CL 68:2

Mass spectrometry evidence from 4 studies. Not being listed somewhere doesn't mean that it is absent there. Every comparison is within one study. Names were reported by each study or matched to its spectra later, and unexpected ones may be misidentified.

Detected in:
- skin fibroblasts (Homo sapiens)  1 study
- esophageal squamous cell carcinoma cells (Homo sapiens)  1 study
- C2C12 cells (Mus musculus)  1 study
- RAW264.7 cells (Mus musculus)  1 study
- cultured cells (Mycolicibacterium smegmatis)  1 study